**Phospholipids in Golgi-enriched fractions from human glioma surgical brain tissue**

Brain tissue removed during surgery from glioma patients was used to enrich Golgi membranes with a commercial organelle kit. Lipid extracts were then profiled by reversed-phase LC-MS in positive ion mode. Gliomas may or may not carry IDH1 mutations, which cause production of D-2-hydroxyglutarate and alter lipid metabolism.

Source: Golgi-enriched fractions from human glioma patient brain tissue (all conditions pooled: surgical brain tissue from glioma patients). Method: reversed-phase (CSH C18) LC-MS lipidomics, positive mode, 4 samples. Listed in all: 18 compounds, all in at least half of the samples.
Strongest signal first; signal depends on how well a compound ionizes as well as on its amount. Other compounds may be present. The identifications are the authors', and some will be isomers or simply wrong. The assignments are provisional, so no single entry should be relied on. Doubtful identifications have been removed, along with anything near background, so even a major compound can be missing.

| rank | metabolite |
| --- | --- |
| 1 | PC 18:1_18:1 |
| 2 | PE P-18:1_22:6 |
| 3 | PE P-18:1_18:1 |
| 4 | PE P-18:1/22:5 |
| 5 | PE P-18:0/22:4 |
| 6 | PC 18:0_22:4 |
| 7 | LPC 16:0 |
| 8 | PE 18:1_22:4 |
| 9 | LPC 18:1 |
| 10 | LPE 18:0 |
| 11 | LPC 20:4 |
| 12 | LPC 18:0 |
| 13 | LPE 22:6 |
| 14 | LPE P-18:0 |
| 15 | LPE 18:1 |
| 16 | LPE P-16:0 |
| 17 | LPE 16:0 |
| 18 | LPC 18:2 |

PC 18:1_18:1 and several plasmalogen PE species carrying 22:6, 18:1, 22:5 or 22:4 chains dominate, while lysophospholipids rank low. The samples may mix tumour and surrounding tissue. Surgical tissue also holds blood, and the kit enrichment is crude.